== Avicularin ==

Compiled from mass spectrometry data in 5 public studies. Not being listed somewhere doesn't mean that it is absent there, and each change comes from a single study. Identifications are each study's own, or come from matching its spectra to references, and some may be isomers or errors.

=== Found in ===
* leaf (Camellia lanceoleosa); 1 study
* stem (Camellia lanceoleosa); 1 study
* flower (Camellia lanceoleosa); 1 study
* needle (Cryptomeria fortunei); 1 study
* callus (Rhododendron bailiense); 1 study
* bark (Salix integra); 1 study
* bark (Salix miyabeana); 1 study
* bark (Salix × jiangsuensis); 1 study

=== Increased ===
* seedling-derived callus of Rhododendron bailiense | light (14 h light/10 h dark, 40 days) vs continuous darkness | 4.4-fold (n=6)

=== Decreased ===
* exocarp of developing Juglans mandshurica fruit | 70 vs 30 days after pollination | 2.6-fold (n=3)

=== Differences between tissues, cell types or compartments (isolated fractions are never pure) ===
* Camellia lanceoleosa | root vs leaf | 600-fold lower (n=3)
* Camellia lanceoleosa | stem vs leaf | 11-fold lower (n=3)